# Pollinated versus unpollinated wild-type tomato ovaries four days after anthesis: metabolite changes

Ovaries of wild-type Micro-Tom tomato were collected four days after anthesis from flowers that had or had not been pollinated. Pollinated ovaries have begun to grow into fruits, while unpollinated ones have not. Metabolites were profiled by gas chromatography–mass spectrometry.

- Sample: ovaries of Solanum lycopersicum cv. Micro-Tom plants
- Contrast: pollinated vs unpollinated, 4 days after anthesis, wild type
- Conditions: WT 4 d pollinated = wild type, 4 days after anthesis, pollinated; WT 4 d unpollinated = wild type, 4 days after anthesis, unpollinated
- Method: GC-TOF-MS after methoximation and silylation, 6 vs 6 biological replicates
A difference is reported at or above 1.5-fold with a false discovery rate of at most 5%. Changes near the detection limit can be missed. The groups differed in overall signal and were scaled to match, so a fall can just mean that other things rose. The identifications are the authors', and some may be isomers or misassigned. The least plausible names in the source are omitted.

Of 87 compounds compared, 29 were higher and 18 lower in “WT 4 d pollinated” than in “WT 4 d unpollinated”.

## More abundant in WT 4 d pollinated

| compound | factor | replicates agreeing |
| --- | --- | --- |
| Homoserine | 2000-fold | 6/6 |
| Trehalose | 900-fold | 6/6 |
| Glucuronic acid | 17-fold | 6/6 |
| Ornithine | 10-fold | 6/6 |
| Xylose | 9.6-fold | 6/6 |
| Glucose | 5.7-fold | 6/6 |
| GABA | 4.7-fold | 6/6 |
| Shikimic acid | 4.7-fold | 6/6 |
| Glutamine | 3.5-fold | 6/6 |
| Glycine | 3.5-fold | 6/6 |
| Fructose | 3.3-fold | 6/6 |
| 3-Amino-2-piperidone | 3.1-fold | 6/6 |
| Cysteine | 2.6-fold | 6/6 |
| Leucine | 2.4-fold | 6/6 |
| Galacturonic acid | 2.4-fold | 6/6 |
| beta-Alanine | 2.2-fold | 6/6 |
| Threonic acid | 2.1-fold | 6/6 |
| 2-Oxoglutaric acid | 2.1-fold | 6/6 |
| Glucose 6-phosphate | 2-fold | 6/6 |
| Alanine | 1.8-fold | 6/6 |
| Cystine | 1.8-fold | 6/6 |
| Citric acid | 1.7-fold | 5/6 |
| Fructose 6-phosphate | 1.7-fold | 6/6 |
| Caffeic acid | 1.7-fold | 5/6 |
| Pyroglutamic acid | 1.7-fold | 6/6 |
| 1,3-Diaminopropane | 1.6-fold | 5/6 |
| Succinic acid | 1.6-fold | 6/6 |
| Serine | 1.6-fold | 6/6 |
| Malic acid | 1.5-fold | 6/6 |

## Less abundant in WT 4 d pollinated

| name | factor | replicates agreeing |
| --- | --- | --- |
| Raffinose | 160-fold | 6/6 |
| Phenylalanine | 8.5-fold | 6/6 |
| Galactinol | 6.3-fold | 6/6 |
| Stigmasterol | 5.7-fold | 6/6 |
| alpha-Tocopherol | 5.3-fold | 6/6 |
| Tryptophan | 5.1-fold | 6/6 |
| Phytol | 4.7-fold | 6/6 |
| Serotonin | 4.1-fold | 6/6 |
| Nicotinic acid | 3.6-fold | 6/6 |
| Tyrosine | 3.6-fold | 6/6 |
| beta-Sitosterol | 3.5-fold | 6/6 |
| Pipecolic acid | 2.9-fold | 6/6 |
| Glycerol 3-phosphate | 2.7-fold | 6/6 |
| Phosphate | 2-fold | 6/6 |
| Aconitic acid | 1.8-fold | 6/6 |
| Tryptamine | 1.8-fold | 6/6 |
| Gluconic acid | 1.6-fold | 6/6 |
| Glucaric acid | 1.6-fold | 6/6 |

Setting fruit raises glucose, fructose and their phosphates, together with citric, 2-oxoglutaric, succinic and malic acids. This points to increased sugar supply feeding glycolysis and the tricarboxylic acid cycle. Raffinose, galactinol, sterols, alpha-tocopherol, phytol and the aromatic amino acids fall.